**Negative-ion lipid profile of Lysiphlebia japonica pupae from mummified aphids**

Lysiphlebia japonica is a parasitoid wasp that completes its development inside the cotton-melon aphid, which it kills, leaving a hardened 'mummy'. Pupae were dissected from mummified aphids, rinsed and analysed whole. This negative-ion run mainly captures phospholipids and lysophospholipids.

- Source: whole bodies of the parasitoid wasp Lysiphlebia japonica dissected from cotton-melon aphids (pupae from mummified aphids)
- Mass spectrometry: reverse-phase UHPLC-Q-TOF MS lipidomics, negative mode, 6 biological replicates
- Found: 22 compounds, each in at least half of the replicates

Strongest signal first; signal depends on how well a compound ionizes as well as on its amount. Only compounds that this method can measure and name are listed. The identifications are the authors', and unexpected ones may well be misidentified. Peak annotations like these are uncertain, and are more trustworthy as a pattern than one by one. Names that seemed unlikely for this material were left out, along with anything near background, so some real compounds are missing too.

- PE 18:0_18:2
- LPE 18:1
- PC 16:0_18:2
- LPE 16:0
- PI 18:0_18:2
- PE 18:0_18:1
- PE 18:1_18:2
- PE 18:2_18:2
- PE 16:0_18:2
- PC 16:0_18:1
- PI 16:0_18:2
- PE 16:0_18:1
- LPC 16:0
- LPC 18:0
- PI 16:0_18:1
- PE 16:0_16:1
- PG 16:0_18:1
- PI 18:0_18:1
- PC 18:0_18:1
- PG 18:1_18:1
- PA 18:1_18:1
- PC 16:1_18:2

PE 18:0_18:2 and the lysophospholipid LPE 18:1 lead the list, followed by PC 16:0_18:2 and LPE 16:0. Lysophospholipids such as LPE 18:1 and LPE 16:0 rank prominently in this stage.